## TG 16:1_34:2

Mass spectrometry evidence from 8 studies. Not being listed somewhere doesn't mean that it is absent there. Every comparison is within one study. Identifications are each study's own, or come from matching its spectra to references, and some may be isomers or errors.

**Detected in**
- N/TERT-1 cells (Homo sapiens); 1 study
- 786-O xenograft tumor (Homo sapiens with Mus musculus); 1 study
- lung (Homo sapiens); 1 study
- blood serum (Homo sapiens); 1 study
- blood plasma (Homo sapiens); 1 study
- breast cancer cell lines (Homo sapiens); 1 study
- EO771 cells (Mus musculus); 1 study
- blubber (Tursiops truncatus); 1 study

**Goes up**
- palmitoleic acid (5 µM, 2 days) vs DMSO, in mouse EO771 breast cancer cells: 86x (n=3)